Title: Wax ester composition after 24 h of hypoxia in early-log wild-type Euglena gracilis

Under low oxygen, Euglena gracilis ferments paramylon to wax esters, mainly medium-chain saturated esters. Wild-type Z strain cells grown for 2 days were made hypoxic by halting agitation for 24 hours and compared with aerated cells of the same age. Wax esters were profiled by gas chromatography-mass spectrometry and are named by the combined carbon number of the fatty acid and fatty alcohol.

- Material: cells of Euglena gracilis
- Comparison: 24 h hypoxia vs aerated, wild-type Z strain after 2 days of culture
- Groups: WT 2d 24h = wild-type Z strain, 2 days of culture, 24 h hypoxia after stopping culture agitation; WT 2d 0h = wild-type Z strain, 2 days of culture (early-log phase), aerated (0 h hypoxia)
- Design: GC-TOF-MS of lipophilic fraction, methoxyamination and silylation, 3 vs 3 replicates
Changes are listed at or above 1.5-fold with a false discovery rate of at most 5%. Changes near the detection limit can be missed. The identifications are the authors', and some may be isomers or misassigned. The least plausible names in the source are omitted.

Of 12 compounds compared, 5 were higher and 5 lower in “WT 2d 24h” than in “WT 2d 0h”.

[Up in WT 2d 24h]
molecule	fold change	same direction in	q
WE 25:0	7.8x	3/3	0.03
WE 27:0	3.2x	3/3	0.007
WE 24:0	2.5x	3/3	0.05
WE 29:0	2.2x	3/3	0.007
WE 31:0	1.8x	3/3	0.01

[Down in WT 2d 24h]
molecule	fold change	same direction in	q
WE 33:0	14x	3/3	0.0008
WE 34:0	5x	3/3	0.02
WE 22:0	3.1x	3/3	0.02
WE 32:0	2.3x	3/3	0.04
WE 30:0	2.3x	3/3	0.01

Odd-chain wax esters WE 25:0, 27:0, 29:0 and 31:0 gain in relative level, whereas the longest species WE 33:0 and 34:0 and the shortest, WE 22:0, lose. Because these are relative levels and total wax ester rises during fermentation, decreases may reflect dilution rather than loss.